Title: Metabolites of porcine IPEC-J2 intestinal epithelial cells infected with porcine epidemic diarrhea virus (negative-mode LC-MS)

Porcine epidemic diarrhea virus (PEDV) is an alphacoronavirus that infects the small-intestinal epithelium of pigs and causes severe diarrhea in piglets. IPEC-J2 cells, a non-transformed jejunal epithelial line from a neonatal piglet, were infected with PEDV at a multiplicity of infection of 1. Whole-cell extracts were then profiled by untargeted reverse-phase LC-MS in negative ion mode.

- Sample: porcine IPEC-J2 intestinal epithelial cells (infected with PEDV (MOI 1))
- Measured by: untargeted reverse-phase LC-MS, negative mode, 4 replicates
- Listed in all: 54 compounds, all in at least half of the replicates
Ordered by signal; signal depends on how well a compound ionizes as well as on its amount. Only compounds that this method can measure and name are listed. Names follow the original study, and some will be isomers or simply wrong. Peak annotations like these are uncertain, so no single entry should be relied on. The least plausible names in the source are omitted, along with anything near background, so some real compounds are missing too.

1. Sedoheptulose 7-phosphate
2. Uridine
3. Glutamic acid
4. Guanine
5. UDP-N-acetylglucosamine
6. Pyrophosphate
7. UMP
8. Inosine
9. Tyrosine
10. Myristic acid
11. Deoxyguanosine
12. Arachidonic acid
13. Histidine
14. Linoleic acid
15. N-Acetylneuraminic acid
16. Fructose 1,6-bisphosphate
17. Malic acid
18. Tryptophan
19. Serine
20. Citric acid
21. Pseudouridine
22. Ornithine
23. Cytidine
24. Isoleucine
25. Cholesterol sulfate
26. Glycerol 1-phosphate
27. CMP
28. Glucosamine 6-phosphate
29. Xanthine
30. dTMP
31. PA 16:0_16:0
32. Dihydroxyacetone phosphate
33. UDP
34. CDP
35. FAD
36. NAD+
37. 3-Hydroxybutyric acid
38. Adenosine
39. CAR 4:0
40. N-Acetylaspartic acid
41. Deoxycytidine
42. S-Adenosylhomocysteine
43. Asp-Phe
44. Asp-Glu
45. Ala-Leu
46. dAMP
47. ADP
48. Ala-Tyr
49. UDP-glucuronic acid
50. cAMP
51. dGMP
52. dUMP
53. Riboflavin
54. IMP

Sedoheptulose 7-phosphate, a pentose phosphate pathway intermediate, ranks first, closely followed by uridine, glutamate and guanine. UDP-N-acetylglucosamine and UMP also rank high. Ranks reflect ion signal, which varies with ionization efficiency.